**Methylglyoxal-derived metabolite adducts in GLO2 knockout versus parental human HEK293 cells**

Methylglyoxal is a reactive byproduct of glycolysis. The glyoxalase system detoxifies it: glyoxalase 1 joins it with glutathione to form S-D-lactoylglutathione, and glyoxalase 2 (GLO2, encoded by HAGH) hydrolyses that thioester to D-lactate and free glutathione. Here HEK293 cells lacking GLO2 and their parental wild-type line were each exposed to 1 mM methylglyoxal for 6 hours. The metabolites compared are adducts shown to come from methylglyoxal by parallel treatment with carbon-13-labelled methylglyoxal.

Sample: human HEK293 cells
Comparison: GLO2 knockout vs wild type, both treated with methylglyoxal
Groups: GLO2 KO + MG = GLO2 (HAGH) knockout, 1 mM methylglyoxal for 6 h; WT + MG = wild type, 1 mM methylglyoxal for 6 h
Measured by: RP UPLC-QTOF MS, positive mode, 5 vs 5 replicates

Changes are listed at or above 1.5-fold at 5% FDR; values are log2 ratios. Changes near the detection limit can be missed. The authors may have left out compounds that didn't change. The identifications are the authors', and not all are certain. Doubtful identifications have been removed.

Of 7 compounds tested, 7 were higher and none lower in “GLO2 KO + MG” than in “WT + MG”.

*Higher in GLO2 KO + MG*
D-Lactoyl-glutamic acid — +3.1, 5/5 agree
D-Lactoyl-cysteine — +3.0, 5/5 agree
D-Lactoyl-glutamine — +2.9, 5/5 agree
D-Lactoyl-threonine — +2.4, 5/5 agree
D-Lactoyl-phenylalanine — +1.9, 5/5 agree
L-Lactoyl-cysteine — +1.6, 5/5 agree
Carboxyethylarginine — +1.1, 5/5 agree

Every lactoylated amino acid measured is higher in the knockout, most strongly D-lactoyl-glutamic acid, D-lactoyl-cysteine and D-lactoyl-glutamine. This fits lactoylglutathione building up without GLO2 and passing its D-lactoyl group to amino acids. L-lactoyl-cysteine, which arises mainly from methylglyoxal directly, rises less than its D-form. The knockout is compared with its parental line, so some clone-to-clone difference cannot be excluded.